Title: 16-Hydroxyhexadecanoic acid

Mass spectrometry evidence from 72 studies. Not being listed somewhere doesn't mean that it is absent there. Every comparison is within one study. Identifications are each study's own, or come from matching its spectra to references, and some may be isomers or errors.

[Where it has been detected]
blood plasma (Homo sapiens) — 15 studies
blood serum (Mus musculus) — 8 studies
blood serum (Homo sapiens) — 6 studies
liver (Mus musculus) — 4 studies
blood plasma (Mus musculus) — 3 studies
breast milk (Homo sapiens) — 2 studies
cecal contents (Mus musculus) — 2 studies
root (Arabidopsis thaliana) — 1 study
blood plasma (Bos taurus) — 1 study
plant-based burger (Cicer arietinum with Beta vulgaris with Daucus carota with Allium cepa with Allium sativum with Avena sativa with Manihot esculenta) — 1 study
pistil (Clematis) — 1 study
hypocotyl (Cucurbita moschata) — 1 study
root (Glycine max) — 1 study
colostrum (Homo sapiens) — 1 study
colon (Homo sapiens) — 1 study
thrombus (Homo sapiens) — 1 study
colon (Macaca fascicularis) — 1 study
flower bud (Malus domestica) — 1 study
seed (Medicago truncatula) — 1 study
placenta (Mus musculus) — 1 study
brain (Mus musculus) — 1 study
stomach (Mus musculus) — 1 study
epididymal white adipose tissue (Mus musculus) — 1 study
fetal serum (Mus musculus) — 1 study
heart (Mus musculus) — 1 study
feces (Mus musculus) — 1 study
leaf (Nicotiana benthamiana) — 1 study
leaf (Oryza sativa) — 1 study
grain (Oryza sativa) — 1 study
leaf sheath (Oryza sativa) — 1 study
leaf (Osmanthus fragrans) — 1 study
root (Peucedanum praeruptorum) — 1 study
stem (Peucedanum praeruptorum) — 1 study
leaf (Peucedanum praeruptorum) — 1 study
fruit (Peucedanum praeruptorum) — 1 study
leaf (Piper sarmentosum) — 1 study
flower (Piper sarmentosum) — 1 study
fruit (Piper sarmentosum) — 1 study
root (Piper sarmentosum) — 1 study
stem (Piper sarmentosum) — 1 study
root (Prunus mume with Prunus persica) — 1 study
root (Prunus mume) — 1 study
cecal content (Rattus norvegicus) — 1 study
blood serum (Rattus norvegicus) — 1 study
leaf (Solanum lycopersicum) — 1 study
root tip (Solanum lycopersicum) — 1 study
blood serum (Sus scrofa) — 1 study
feces (Taeniopygia guttata) — 1 study
anther (Triticum aestivum with Fusarium graminearum) — 1 study
leaf (Triticum aestivum) — 1 study
pasture forage (microbial community) — 1 study
forest soil (microbial community) — 1 study
rhizosphere soil (microbial community with Saposhnikovia divaricata) — 1 study
rhizosphere soil (microbial community with Solanum lycopersicum) — 1 study
rhizosphere soil (microbial community with Solanum lycopersicum with Ralstonia solanacearum) — 1 study
rhizosphere soil (microbial community with Carthamus tinctorius) — 1 study
agricultural soil (microbial community) — 1 study
rhizosphere (microbial community with Nicotiana tabacum) — 1 study

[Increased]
acute GvHD onset vs no GvHD, both after allogeneic stem cell transplant, in EDTA blood plasma of adults: 1.8-fold (n=12)
transplant recipients at acute GvHD onset vs healthy sibling donors, in EDTA blood plasma of adults: 1.9-fold (n=12)
day of calving vs 21 days prepartum, in blood plasma of multiparous Holstein dairy cows: 3.6-fold (n=22)
calorie restriction (fasted overnight) vs ad libitum feeding (not fasted), in blood serum of 87-week-old female C57BL/6J mice: 2.8-fold (n=8)
4 h time-restricted feeding (fasted overnight) vs ad libitum feeding (not fasted), in blood serum of 87-week-old female C57BL/6J mice: 1.7-fold (n=7)
8 h time-restricted feeding (fasted overnight) vs ad libitum feeding (not fasted), in blood serum of 87-week-old female C57BL/6J mice: 1.7-fold (n=7)
postnatal day 56 vs postnatal day 21, vehicle-treated, in liver of C57BL/6 mice: 2-fold (n=6)

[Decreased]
high-fat diet vs control diet, both wild type, in blood serum of 24-week-old FVB mice: 1.9-fold (n=6)
high-fat diet vs control diet, both Hi-MYC, in blood serum of 24-week-old FVB mice: 2-fold (n=6)
Charles River (hyperparasitemia-susceptible) vs Jackson (resistant) vendor mice, in blood serum of 7-week-old female C57BL/6 mice: 2.5-fold (n=6)
calorie restriction in two meals vs in one meal, both fasted overnight, in blood serum of 87-week-old female C57BL/6J mice: 2-fold (n=8)
antibiotic treatment vs untreated, in feces of female C57BL/6J mice: 1.6-fold (n=8)
elevated temperature vs ambient, 15 days after flowering, in leaves of field-grown rice during grain filling: 2.3-fold (n=6)
30 vs 15 days after flowering, ambient temperature, in leaves of field-grown rice during grain filling: 5.3-fold (n=6)
Prunus mume rootstock vs Prunus persica rootstock, in root graft interface of Prunus mume 'Longyan' grafted plants: 14-fold (n=6)
fruiting vs vegetative stage (stem), in stems of Peucedanum praeruptorum plants: 3.3-fold (n=3)

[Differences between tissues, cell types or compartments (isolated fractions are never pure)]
root vs leaf, vegetative stage, in Peucedanum praeruptorum: 4.6-fold higher (n=3)
root tip vs leaf, control plants, in Solanum lycopersicum: 3.3-fold higher (n=6)
stem vs leaf, vegetative stage, in Peucedanum praeruptorum: 3.4-fold higher (n=3)